## Metabolites in human IOBA-NHC conjunctival epithelial cells after 24 h at 480 versus 280 mOsm (negative-ion LC-MS)

IOBA-NHC cells are spontaneously immortalized normal human conjunctival epithelial cells, used to model the hyperosmolar tears of dry eye. The cells were kept for 24 hours in serum-free keratinocyte medium, either unadjusted or raised with sodium chloride to about 480 mOsm/l, a strong hypertonic stress. Cell extracts in cold methanol were analysed by reversed-phase LC-MS in negative-ion mode, and the comparison is limited to a small panel of confirmed metabolites.

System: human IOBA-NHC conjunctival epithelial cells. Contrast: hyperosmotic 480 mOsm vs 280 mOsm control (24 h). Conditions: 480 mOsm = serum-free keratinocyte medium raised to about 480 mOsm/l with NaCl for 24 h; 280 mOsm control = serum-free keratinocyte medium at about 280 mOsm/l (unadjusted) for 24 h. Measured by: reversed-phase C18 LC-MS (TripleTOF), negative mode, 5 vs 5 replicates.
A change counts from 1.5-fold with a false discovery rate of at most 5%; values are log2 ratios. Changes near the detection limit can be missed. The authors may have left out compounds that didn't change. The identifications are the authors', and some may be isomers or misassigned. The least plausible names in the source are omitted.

Of 8 compounds compared, 7 were higher and 1 lower in “480 mOsm” than in “280 mOsm control”.

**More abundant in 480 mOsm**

| Compound | Log2 ratio | Same direction in | q |
| --- | --- | --- | --- |
| Glutamine | +1.1 | 5/5 | 0.005 |
| N-Acetylglutamine | +1.1 | 5/5 | 0.005 |
| Xanthine | +0.9 | 5/5 | 0.01 |
| UDP-N-acetylglucosamine | +0.9 | 5/5 | 0.02 |
| Glutamic acid | +0.9 | 5/5 | 0.02 |
| Tyrosine | +0.9 | 5/5 | 0.005 |
| Methionine | +0.7 | 5/5 | 0.005 |

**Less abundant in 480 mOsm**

| Molecule | Log2 ratio | Same direction in | q |
| --- | --- | --- | --- |
| Pantothenic acid | -1.1 | 5/5 | 0.02 |

Glutamine, glutamic acid, N-acetylglutamine, tyrosine and methionine all rise, in line with cells accumulating free amino acids as osmolytes. UDP-N-acetylglucosamine, the sugar donor for O-linked N-acetylglucosamine modification of proteins, also goes up, and pantothenic acid is the one compound that falls. Only a few identified compounds were compared.